Mandelic acid

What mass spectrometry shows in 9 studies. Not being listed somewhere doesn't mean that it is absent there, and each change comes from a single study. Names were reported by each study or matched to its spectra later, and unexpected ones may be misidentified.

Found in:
- urine (Homo sapiens): 3 studies
- feces (Mus musculus): 2 studies
- blood serum (Homo sapiens): 1 study
- blood plasma (Homo sapiens): 1 study
- feces (Homo sapiens): 1 study
- colon contents (Mus musculus): 1 study

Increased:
- inflammatory bowel disease vs healthy controls [human feces]: 3.6x (n=43)